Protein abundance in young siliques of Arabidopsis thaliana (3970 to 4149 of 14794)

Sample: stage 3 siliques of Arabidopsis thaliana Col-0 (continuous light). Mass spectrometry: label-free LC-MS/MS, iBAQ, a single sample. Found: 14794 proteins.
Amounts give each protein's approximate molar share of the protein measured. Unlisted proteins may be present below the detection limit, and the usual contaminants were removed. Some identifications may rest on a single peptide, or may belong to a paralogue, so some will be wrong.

* At1g29840 (Alpha/beta-Hydrolases superfamily protein) [AT1G29840] — 31 ppm
* At3g17300 ((thale cress) hypothetical protein) [AT3G17300] — 31 ppm
* CKS1 (Cyclin-dependent kinases regulatory subunit 1) [O23249] — 31 ppm
* PTI11 (PTI1-like tyrosine-protein kinase 1) [Q8H1G6] — 31 ppm
* At3g04540 (Defensin-like protein 44) [Q9M833] — 31 ppm
* PFK6 (ATP-dependent 6-phosphofructokinase 6) [Q9M076] — 31 ppm
* ACCT1 (Acetyl-CoA acetyltransferase 1) [Q9FIK7] — 31 ppm
* G6PD5 (Glucose-6-phosphate 1-dehydrogenase 5, cytoplasmic) [Q9LK23] — 31 ppm
* At3g22290 (Endoplasmic reticulum vesicle transporter protein) [AT3G22290] — 31 ppm
* rpoC1 (DNA-directed RNA polymerase subunit beta') [P56763] — 31 ppm
* CYB561A (Transmembrane ascorbate ferrireductase 1) [Q8L856] — 31 ppm
* GASA10 (Gibberellin-regulated protein 10) [Q8LFM2] — 31 ppm
* CPK12 (Calcium-dependent protein kinase 12) [Q42396] — 31 ppm
* VGDH2 (Probable pectinesterase/pectinesterase inhibitor VGDH2) [Q5MFV6] — 31 ppm
* SEU (Transcriptional corepressor SEUSS) [Q8W234] — 31 ppm
* SAC6 (Phosphoinositide phosphatase SAC6) [Q7X911] — 31 ppm
* PTAC3 [AT3G04260] — 31 ppm
* CXE5 (Probable carboxylesterase 5) [Q9FX94] — 31 ppm
* B'GAMMA (Serine/threonine protein phosphatase 2A 59 kDa regulatory subunit B' gamma isoform) [Q8RW96] — 31 ppm
* At4g38150 (Pentatricopeptide repeat-containing protein At4g38150) [Q9SZL5] — 31 ppm
* At4g39840 (Cell wall integrity/stress response component-like protein) [AT4G39840] — 31 ppm
* SEC23D (Protein transport protein SEC23 D) [Q9ZQH3] — 31 ppm
* At1g68300 ((thale cress) hypothetical protein) [AT1G68300] — 31 ppm
* IDN2 (Protein INVOLVED IN DE NOVO 2) [Q8VZ79] — 31 ppm
* At1g03900 (Uncharacterized protein At1g03900) [Q681Q7] — 31 ppm
* EBP2 (Probable rRNA-processing protein EBP2 homolog) [Q9LUJ5] — 31 ppm
* At3g12080 (Uncharacterized protein At3g12080) [AT3G12080] — 31 ppm
* VPS11 (Vacuolar protein-sorting-associated protein 11 homolog) [Q9SJ40] — 31 ppm
* At3g15110 (At3g15110) [AT3G15110] — 31 ppm
* GALAK (Galacturonokinase) [Q8VYG2] — 31 ppm
* At3g52390 (At3g52390) [AT3G52390] — 31 ppm
* At3g15410 (Leucine-rich repeat (LRR) family protein) [AT3G15410] — 31 ppm
* BAM9 (Inactive beta-amylase 9) [Q8VYW2] — 31 ppm
* At3g59500 (Integral membrane HRF1 family protein) [AT3G59500] — 31 ppm
* LARP6B (La-related protein 6B) [O80567] — 31 ppm
* IMP4 [AT1G63780] — 31 ppm
* AT3G59870 — 31 ppm
* At3g18940 (Uncharacterized protein At3g18940) [AT3G18940] — 31 ppm
* DEGP5 (Protease Do-like 5, chloroplastic) [Q9SEL7] — 31 ppm
* At4g39880 (Large ribosomal subunit protein uL23m) [AT4G39880] — 31 ppm
* SSL7 (Protein STRICTOSIDINE SYNTHASE-LIKE 7) [Q9SD04] — 31 ppm
* GPX3 (Probable glutathione peroxidase 3, mitochondrial) [O22850] — 31 ppm
* At3g08780 (AT3g08780/F17O14_25) [AT3G08780] — 31 ppm
* At2g19780 (Cell wall hydroxyproline-rich glycoprotein) [AT2G19780] — 30 ppm
* ATJ15 (Chaperone protein dnaJ 15) [Q9ZSY2] — 30 ppm
* PNSB1 (Photosynthetic NDH subunit of subcomplex B 1, chloroplastic) [Q9S9N6] — 30 ppm
* LPCAT1 (Lysophospholipid acyltransferase 1) [F4IDU4] — 30 ppm
* HISN3 (1-(5-phosphoribosyl)-5-[(5-phosphoribosylamino)methylideneamino] imidazole-4-carboxamide isomerase HISN3, chloroplastic) [O82782] — 30 ppm
* At4g14360 (Probable methyltransferase PMT3) [Q93YV7] — 30 ppm
* ILL1 (IAA-amino acid hydrolase ILR1-like 1) [P54969] — 30 ppm
* At3g22220 (HAT transposon superfamily) [AT3G22220] — 30 ppm
* At4g31460 (Large ribosomal subunit protein bL28m) [AT4G31460] — 30 ppm
* At1g52540 (non-specific serine/threonine protein kinase) [AT1G52540] — 30 ppm
* At3g19990 (Uncharacterized protein At3g19990) [AT3G19990] — 30 ppm
* FKBP16-4 (Peptidyl-prolyl cis-trans isomerase FKBP16-4, chloroplastic) [Q9SR70] — 30 ppm
* BXL2 (Probable beta-D-xylosidase 2) [Q94KD8] — 30 ppm
* ALDH3I1 (Aldehyde dehydrogenase family 3 member I1, chloroplastic) [Q8W033] — 30 ppm
* MOCS2 (Molybdopterin synthase catalytic subunit) [O22827] — 30 ppm
* DOT2 (SART-1 family protein DOT2) [Q9LFE0] — 30 ppm
* At1g72340 (Translation initiation factor eIF2B subunit alpha) [AT1G72340] — 30 ppm
* UEV1A (Ubiquitin-conjugating enzyme E2 variant 1A) [Q93YP0] — 30 ppm
* AAE17 (Probable acyl-activating enzyme 17, peroxisomal) [F4KBF3] — 30 ppm
* At5g14790 (TOG domain-containing protein) [AT5G14790] — 30 ppm
* CYP71B26 (Cytochrome P450 71B26) [Q9LTL0] — 30 ppm
* LYSA1 (Diaminopimelate decarboxylase 1, chloroplastic) [Q949X7] — 30 ppm
* TSBtype2 [AT5G38530] — 30 ppm
* AT4G17010 — 30 ppm
* AP3BA (AP3-complex subunit beta-A) [Q9M2T1] — 30 ppm
* At3g02710 (ARM repeat superfamily protein) [AT3G02710] — 30 ppm
* NUP54 (Nuclear pore complex protein NUP54) [Q8GYF7] — 30 ppm
* TIM22-2 (Chloroplastic import inner membrane translocase subunit TIM22-2) [Q94EH2] — 30 ppm
* PAB (Protein IN CHLOROPLAST ATPASE BIOGENESIS, chloroplastic) [Q94JY0] — 30 ppm
* CLPR2 (ATP-dependent Clp protease proteolytic subunit-related protein 2, chloroplastic) [Q9XJ36] — 30 ppm
* At1g04780 ((thale cress) hypothetical protein) [AT1G04780] — 30 ppm
* At4g12600 (Ribosomal protein L7Ae/L30e/S12e/Gadd45 family protein) [AT4G12600] — 30 ppm
* TYRAAT2 (Arogenate dehydrogenase 2, chloroplastic) [Q9LMR3] — 30 ppm
* FPP4 (Filament-like plant protein 4) [Q0WSY2] — 30 ppm
* At5g22480 (Zinc finger ZPR1-type domain-containing protein) [AT5G22480] — 30 ppm
* TIC20-II (Protein TIC 20-II, chloroplastic) [O82251] — 30 ppm
* FSD1 (Superoxide dismutase [Fe] 1, chloroplastic) [P21276] — 30 ppm
* PDP3 (PWWP domain-containing protein 3) [Q9FNE4] — 30 ppm
* NAPRT1 (Nicotinate phosphoribosyltransferase 1) [Q8RWM2] — 30 ppm
* ALT3 (Acyl-acyl carrier protein thioesterase ATL3, chloroplastic) [Q8W583] — 30 ppm
* At5g12240 (Uncharacterized protein) [AT5G12240] — 30 ppm
* AER (NADPH-dependent oxidoreductase 2-alkenal reductase) [Q39172] — 30 ppm
* SLP2 (Shewanella-like protein phosphatase 2) [Q944L7] — 30 ppm
* SYCO (Cysteine--tRNA ligase, chloroplastic/mitochondrial) [F4IPY2] — 30 ppm
* MTP1 (Metal tolerance protein 1) [Q9ZT63] — 30 ppm
* BSK7 (Serine/threonine-protein kinase BSK7) [F4I3M3] — 30 ppm
* At5g12190 (Splicing factor 3B subunit 6-like protein) [Q9FMP4] — 30 ppm
* At1g45221 ((thale cress) hypothetical protein) [AT1G45221] — 30 ppm
* ACL5 (Thermospermine synthase ACAULIS5) [Q9S7X6] — 30 ppm
* LPR1 (Multicopper oxidase LPR1) [F4I4K5] — 30 ppm
* ATRPAC42 [AT1G60850] — 30 ppm
* At2g25270 (Uncharacterized protein At2g25270) [AT2G25270] — 30 ppm
* FKFBP (6-phosphofructo-2-kinase/fructose-2,6-bisphosphatase) [Q9MB58] — 30 ppm
* At5g61220 ((thale cress) hypothetical protein) [AT5G61220] — 30 ppm
* PIFI (Protein POST-ILLUMINATION CHLOROPHYLL FLUORESCENCE INCREASE, chloroplastic) [Q9LVZ5] — 30 ppm
* PSBR (Photosystem II 10 kDa polypeptide, chloroplastic) [P27202] — 30 ppm
* AT4G14000 — 30 ppm
* At3g13150 (Pentatricopeptide repeat-containing protein At3g13150) [Q9LK58] — 30 ppm
* SAE2 (SUMO-activating enzyme subunit 2) [Q9SJT1] — 30 ppm
* At2g44210 (At2g44210/F4I1.2) [AT2G44210] — 30 ppm
* FC2 (Ferrochelatase-2, chloroplastic) [O04921] — 30 ppm
* At5g64430 (At5g64430) [AT5G64430] — 30 ppm
* At4g32285 (Probable clathrin assembly protein At4g32285) [Q8S9J8] — 30 ppm
* At2g37050 (Putative receptor-like protein kinase) [AT2G37050] — 30 ppm
* ANN4 (Annexin D4) [Q9ZVJ6] — 30 ppm
* GMII (Alpha-mannosidase 2) [Q9LFR0] — 30 ppm
* COG3 (Conserved oligomeric Golgi complex subunit 3) [F4HQ84] — 30 ppm
* TOR1 (Microtubule-associated protein TORTIFOLIA1) [Q9T041] — 30 ppm
* ABCG12 (ABC transporter G family member 12) [Q9C8K2] — 30 ppm
* RMD5 (Protein RMD5 homolog) [Q9T075] — 30 ppm
* ACLA-2 (ATP-citrate synthase alpha chain protein 2) [O22718] — 30 ppm
* SOT11 (Cytosolic sulfotransferase 11) [Q8RV79] — 30 ppm
* MFL1 (Protein MITOFERRINLIKE 1, chloroplastic) [Q9FHX2] — 30 ppm
* OTU5 (OVARIAN TUMOR DOMAIN-containing deubiquitinating enzyme 5) [Q9LYC7] — 30 ppm
* UBP24 (Ubiquitin carboxyl-terminal hydrolase 24) [Q9FPS3] — 30 ppm
* At1g05320 (Uncharacterized protein At1g05320) [AT1G05320] — 30 ppm
* AT5G50310 — 30 ppm
* AT2G34510 — 30 ppm
* At4g34480 (Glucan endo-1,3-beta-glucosidase 7) [Q9M069] — 30 ppm
* BSK2 (Serine/threonine-protein kinase BSK2) [Q9LS26] — 30 ppm
* At5g38840 (FHA domain-containing protein) [AT5G38840] — 30 ppm
* PPD4 (PsbP domain-containing protein 4, chloroplastic) [O49292] — 29 ppm
* PBC2 (Proteasome subunit beta type-3-B) [O81153] — 29 ppm
* SYN4 (Sister chromatid cohesion 1 protein 4) [Q8W1Y0] — 29 ppm
* At1g16520 ((thale cress) hypothetical protein) [AT1G16520] — 29 ppm
* FAO3 (Long-chain-alcohol oxidase FAO3) [Q9LW56] — 29 ppm
* PIP2-5 (Probable aquaporin PIP2-5) [Q9SV31] — 29 ppm
* FLA11 (Fasciclin-like arabinogalactan protein 11) [Q8LEJ6] — 29 ppm
* At1g71480 (Nuclear transport factor 2 (NTF2) family protein) [AT1G71480] — 29 ppm
* SPK1 (Guanine nucleotide exchange factor SPIKE 1) [Q8SAB7] — 29 ppm
* PER66 (Peroxidase 66) [Q9LT91] — 29 ppm
* At5g11340 (Acyl-CoA N-acyltransferases (NAT) superfamily protein) [AT5G11340] — 29 ppm
* LTPG9 (Non-specific lipid transfer protein GPI-anchored 9) [Q1PFD8] — 29 ppm
* At5g01800 (Pulmonary surfactant-associated protein B) [AT5G01800] — 29 ppm
* At3g55290 ((thale cress) hypothetical protein) [AT3G55290] — 29 ppm
* TPC1 (Two pore calcium channel protein 1) [Q94KI8] — 29 ppm
* At1g78210 (Uncharacterized protein At1g78210) [AT1G78210] — 29 ppm
* OVA7 (Serine--tRNA ligase, chloroplastic/mitochondrial) [Q8RWT8] — 29 ppm
* At1g52780 (RING-type E3 ubiquitin transferase) [AT1G52780] — 29 ppm
* At1g72960 (Protein ROOT HAIR DEFECTIVE 3 homolog 1) [Q9SSN0] — 29 ppm
* At1g70190 (F20P5.9 protein) [AT1G70190] — 29 ppm
* SEC24C (Protein transport protein SEC24 C) [Q9M081] — 29 ppm
* AIG2LC (AIG2-like protein C) [A2RVS4] — 29 ppm
* At5g11240 (Uncharacterized protein At5g11240) [AT5G11240] — 29 ppm
* CALS10 (Callose synthase 10) [Q9SJM0] — 29 ppm
* At1g54500 (At1g54500/F20D21_31) [AT1G54500] — 29 ppm
* APY1 (Apyrase 1) [Q9SQG2] — 29 ppm
* RDL2 (Probable cysteine protease RDL2) [Q9LT77] — 29 ppm
* LRR-RLK (Probable leucine-rich repeat receptor-like serine/threonine-protein kinase At3g14840) [C0LGN2] — 29 ppm
* At3g28700 (Protein arginine methyltransferase NDUFAF7) [AT3G28700] — 29 ppm
* At5g64160 ((thale cress) hypothetical protein) [AT5G64160] — 29 ppm
* VAMP727 (Vesicle-associated membrane protein 727) [Q9M376] — 29 ppm
* At4g26910 (Dihydrolipoyllysine-residue succinyltransferase component of 2-oxoglutarate dehydrogenase complex 2, mitochondrial) [Q8H107] — 29 ppm
* IMPDH (Inosine-5'-monophosphate dehydrogenase 1) [P47996] — 29 ppm
* ASA1 (Anthranilate synthase alpha subunit 1, chloroplastic) [P32068] — 29 ppm
* RDL3 (Probable cysteine protease RDL3) [Q9LXW3] — 29 ppm
* LCR76 (Putative defensin-like protein 9) [P82785] — 29 ppm
* COAD (Phosphopantetheine adenylyltransferase) [Q9ZPV8] — 29 ppm
* GATC (Glutamyl-tRNA(Gln) amidotransferase subunit C, chloroplastic/mitochondrial) [F4JV80] — 29 ppm
* SBT4.9 (Subtilisin-like protease SBT4.9) [Q9FIM5] — 29 ppm
* BGLU31 (Beta-glucosidase 31) [Q9FLU9] — 29 ppm
* SQS1 (Squalene synthase 1) [P53799] — 29 ppm
* At2g01600 (Putative clathrin assembly protein At2g01600) [Q8LBH2] — 29 ppm
* GNA1 (Glucosamine 6-phosphate N-acetyltransferase) [Q9LFU9] — 29 ppm
* SPPL1 (Signal peptide peptidase-like 1) [Q93Z32] — 29 ppm
* At4g31490 (Coatomer subunit beta-2) [Q9SV20] — 29 ppm
* FHA2 (FHA domain-containing protein FHA2) [Q9SFV2] — 29 ppm
* MDAR4 (Monodehydroascorbate reductase 4, peroxisomal) [Q9LK94] — 29 ppm
* AAE1 (Butanoate--CoA ligase AAE1) [F4HUK6] — 29 ppm
* COG6 (Conserved oligomeric Golgi complex subunit 6) [Q6NMI3] — 29 ppm
* PRA1D (PRA1 family protein D) [P93829] — 29 ppm
* LCD (L-cysteine desulfhydrase) [Q9M1R1] — 29 ppm
* At3g24040 (Glycosyltransferase) [AT3G24040] — 29 ppm
* FIB2 (rRNA 2'-O-methyltransferase fibrillarin 2) [Q94AH9] — 29 ppm
* RSZ22A (Serine/arginine-rich splicing factor RSZ22A) [Q9SJA6] — 29 ppm
* UGT72B1 (UDP-glycosyltransferase 72B1) [Q9M156] — 29 ppm
* ERF1-3 (Eukaryotic peptide chain release factor subunit 1-3) [P35614] — 29 ppm